== Polar cationic metabolites of normal left colon tissue from colorectal cancer patients (HILIC, positive ion mode) ==

Normal left colon tissue adjacent to left-sided tubular adenocarcinomas was extracted in aqueous methanol. Polar compounds that ionise well in positive mode, such as quaternary amines, acylcarnitines, amino acids, dipeptides and polyamines, were separated by hydrophilic interaction chromatography and detected by high-resolution mass spectrometry.

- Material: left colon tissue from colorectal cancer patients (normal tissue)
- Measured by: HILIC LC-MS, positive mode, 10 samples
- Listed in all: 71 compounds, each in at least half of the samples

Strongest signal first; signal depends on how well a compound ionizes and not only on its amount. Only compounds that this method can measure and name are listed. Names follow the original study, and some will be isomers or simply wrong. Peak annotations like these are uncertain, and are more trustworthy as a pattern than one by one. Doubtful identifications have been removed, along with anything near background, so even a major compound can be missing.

Rank	Compound
1	Choline
2	Carnitine
3	Betaine
4	Creatinine
5	Glutamic acid
6	Acetylcholine
7	CAR 4:0;OH
8	N1-Acetylspermidine
9	1-Methylhistidine
10	Valine betaine
11	AMP
12	N6,N6,N6-Trimethyllysine
13	N8-Acetylspermidine
14	Glutamine
15	Threonine
16	Citrulline
17	1-Methyladenosine
18	Stachydrine
19	CDP-choline
20	Asparagine
21	7-Methylguanine
22	Glycine
23	Ala-Gln
24	Ornithine
25	N1,N8-Diacetylspermidine
26	4-Hydroxyproline
27	S-Adenosylmethionine
28	3-Methylhistidine
29	Glu-Gln
30	Hypotaurine
31	Ile-Leu
32	Ala-Arg
33	LPC P-16:0
34	Sphingosine
35	Kynurenine
36	LPC 14:0
37	Pro-Arg
38	beta-Asp-Leu
39	CAR 14:1
40	Pro-Hyp
41	Gly-His
42	5-Methylcytidine
43	Val-Val
44	Val-His
45	CAR 10:0
46	Glycerophosphoinositol
47	Leu-Trp
48	Carnosine
49	Gln-Thr
50	N6-Acetyllysine
51	CAR 7:0
52	Lys-Pro
53	Thr-Arg
54	Ala-Asn
55	His-Leu
56	Lys-Val
57	Gln-Ile
58	Gln-Leu
59	epsilon-(gamma-Glutamyl)lysine
60	Lys-Ser
61	Argininosuccinic acid
62	Leu-Lys
63	CAR 15:0
64	His-Thr
65	Glu-Thr
66	CAR 12:1
67	Ile-Lys
68	Gln-Gln
69	LPS 18:1
70	His-Tyr
71	Benzoylcarnitine

Choline, carnitine and betaine lead the list, followed by creatinine, glutamate and acetylcholine. Acetylated spermidines and a series of short- and medium-chain acylcarnitines are also detected. Many small dipeptides appear at low intensity and probably come from protein turnover.